## Positive-ion lipid profile of untreated human HepG2 hepatoma cells

Untreated HepG2 cells, a human hepatoma line used as a model of liver cells, were cultured in medium with dialyzed fetal bovine serum and profiled by positive-ion LC-MS/MS lipidomics. Positive mode captures phosphatidylcholines, triacylglycerols, diacylglycerols, sphingomyelins, ceramides and cholesteryl esters well. These cells were the untreated reference for a study of palmitate lipotoxicity.

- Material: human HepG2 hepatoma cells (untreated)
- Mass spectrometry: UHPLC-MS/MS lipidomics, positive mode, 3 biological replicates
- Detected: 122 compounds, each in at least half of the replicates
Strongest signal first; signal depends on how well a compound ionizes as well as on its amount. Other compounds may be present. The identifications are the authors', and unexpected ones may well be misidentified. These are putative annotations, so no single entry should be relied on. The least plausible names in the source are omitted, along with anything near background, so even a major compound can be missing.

PC 16:0_16:1; PC 18:1_18:1; PC 16:0_18:1; PC 16:0_18:2; TG 16:0_18:1_18:1; TG 16:0_16:0_18:1; TG 16:0_16:1_18:1; PC 14:0_16:0; TG 18:1_18:1_18:1; TG 16:1_18:1_18:1; TG 16:0_16:0_16:1; PC 16:0_16:0; PC 16:0_20:3; TG 16:0_18:1_20:1; PC 16:1_16:1.
TG 16:0_18:0_18:1; PC 16:0_20:4; PC 14:0_16:1; PC 18:1_20:4; TG 16:0_16:1_16:1; TG 18:1_18:1_20:1; PE 18:0_18:1; TG 16:0_16:0_16:0; PE 18:1_18:1; TG 18:1_18:1_18:2; DG 16:0_18:1; TG 16:1_16:1_18:1; PE 18:1_20:4; TG 14:0_16:0_16:1; PC 18:1_20:3.
PE 16:0_18:1; PE 18:0_20:4; PC 16:0_22:6; PC 18:1_22:6; TG 16:0_16:0_18:0; PE 18:1_18:2; TG 14:0_16:0_16:0; PE 18:1_22:6; TG 16:1_18:1_18:2; PE 18:1_20:3; PE 16:0_20:4; DG 16:0_16:1; SM 42:2;O2; PC 40:6; PC P-36:2.
PC 16:0_18:0; PE 16:1_18:1; TG 18:1_18:1_20:3; LPC 16:0; TG 16:0_18:0_18:0; PE 16:0_22:6; TG 18:1_18:2_18:2; PC P-34:2; DG 18:1_18:1; LPC 18:1; TG 14:0_14:0_16:0; PS 18:0_22:6; TG 16:1_16:1_16:1; SM 40:1;O2; CE 18:1.
SM 38:1;O2; Coenzyme Q10; SM 40:2;O2; SM 42:1;O2; SM 34:0;O2; PE 18:0_22:5; PI 16:0_18:1; LPC 16:1; PI 18:0_20:4; PE 16:0_20:3; Cer 18:1;O2/16:0; PE 18:0_18:0; TG 16:0_18:2_18:2; TG 16:0_18:1_22:6; PC P-34:1.
PC O-32:1; DG 16:0_18:0; TG 16:1_18:1_20:4; DG 16:0_16:0; PE 18:0_18:2; Cer 18:1;O2/24:1; DG 18:0_20:4; PC P-18:0_16:0; TG 16:0_16:1_20:4; SM 41:2;O2; DG 36:4; PE 16:1_18:2; LPC 14:0; DG 18:1_18:2; CE 22:6.
TG 18:1_18:1_22:6; TG 15:0_16:0_16:0; PC 40:4; PI 18:1_20:3; PC P-32:1; SM 41:1;O2; PS 18:0_22:5; PC O-32:0; PI 18:0_18:0; Cer 18:1;O2/22:0; PI 18:1_18:1; PI 18:0_20:3; PI 18:1_20:4; PE 16:1_16:1; PI 16:0_20:3.
Cer 42:2;O2; PC O-34:0; Cer 18:1;O2/24:0; CE 20:4; Cer 18:1;O2/18:0; PC P-38:4; PE 16:0_16:1; PE 16:0_16:0; PI 18:0_22:6; CE 16:1; PC P-36:1; PI 16:0_20:4; LPC 20:4; PC O-36:1; CAR 16:0.
SM 42:3;O2; CE 16:0.

Phosphatidylcholines and triacylglycerols built largely from 16:0, 16:1 and 18:1 chains lead the list, as expected for cultured cells that rely heavily on their own fatty acid synthesis and desaturation. Ionization efficiency differs between lipid classes, so intensities should be compared mainly within a class.